# Root metabolites of two alfalfa (Medicago sativa) cultivars after 7 days of drought: WL168 versus Ganon 3

Seedlings of the drought-resistant alfalfa cultivar WL168 and the drought-sensitive cultivar Ganon 3 were grown in soil for 30 days. Both were then droughted for 7 days, until soil relative water content fell to 12-15%, before their roots were sampled. Metabolites were profiled by untargeted reverse-phase UPLC-QTOF mass spectrometry in positive ion mode.

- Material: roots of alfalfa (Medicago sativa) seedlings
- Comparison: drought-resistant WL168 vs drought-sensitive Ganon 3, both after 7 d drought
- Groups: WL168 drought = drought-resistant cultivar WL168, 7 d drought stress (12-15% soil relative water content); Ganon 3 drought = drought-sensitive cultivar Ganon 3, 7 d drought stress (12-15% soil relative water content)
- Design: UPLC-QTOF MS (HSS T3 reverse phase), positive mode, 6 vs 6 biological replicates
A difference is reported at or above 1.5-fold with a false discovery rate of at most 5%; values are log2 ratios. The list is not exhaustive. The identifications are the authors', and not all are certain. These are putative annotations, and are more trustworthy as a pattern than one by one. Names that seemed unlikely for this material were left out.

Of 25 compounds compared, 4 were higher and 3 lower in “WL168 drought” than in “Ganon 3 drought”.

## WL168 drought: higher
- Formononetin 7-O-(6-O-malonyl-beta-glucoside): +2.5, 6/6 agree
- Ononin: +2.4, 6/6 agree
- Medicarpin: +1.9, 6/6 agree
- Isoleucine: +1.3, 6/6 agree

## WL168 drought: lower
- Hypoxanthine: -1.4, 6/6 agree
- Liquiritigenin: -1.4, 6/6 agree
- Pyroglutamic acid: -0.6, 6/6 agree

Under drought, WL168 roots carry more formononetin conjugates (ononin and a malonylated glucoside) and more medicarpin, a pterocarpan phytoalexin typical of legumes. Liquiritigenin, an earlier flavanone in the same pathway, is lower. The two cultivars are different genotypes, so part of any difference may not be related to drought tolerance.